## Serum lipid-class metabolites in human natural bodybuilders after maximal cycling exercise versus at rest

Male natural bodybuilders, who train for muscle mass without anabolic drugs, gave fasting venous serum at rest and again five minutes after a graded cycling test to exhaustion. Untargeted LC-MS/MS in positive mode, tuned for hydrophobic compounds, was used to profile lipids, acylcarnitines and acylcholines. Because the test is an endurance-type effort, it is less familiar to this group than their usual resistance training.

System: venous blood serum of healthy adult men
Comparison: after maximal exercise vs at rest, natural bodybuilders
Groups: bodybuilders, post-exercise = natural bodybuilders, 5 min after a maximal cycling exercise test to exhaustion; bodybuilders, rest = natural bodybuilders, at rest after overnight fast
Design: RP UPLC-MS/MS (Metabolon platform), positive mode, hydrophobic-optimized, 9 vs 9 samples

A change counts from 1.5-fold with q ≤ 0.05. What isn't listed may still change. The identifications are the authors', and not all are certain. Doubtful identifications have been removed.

Of 191 compounds tested, none was higher and 5 lower in “bodybuilders, post-exercise” than in “bodybuilders, rest”.

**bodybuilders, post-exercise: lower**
Linoleoylcholine (tentative): 14x, 9/9 agree; Palmitoylcholine: 13x, 9/9 agree; Arachidonoylcholine: 10x, 7/7 agree; Oleoylcholine: 8.6x, 5/5 agree; Docosahexaenoylcholine: 7.3x, 5/5 agree.

Every change is a decrease in a long-chain acylcholine, from palmitoyl- to docosahexaenoylcholine. The pattern is shared by all groups after the test, which points to a general response to exhaustive exercise. Linoleoylcholine is a tentative identification.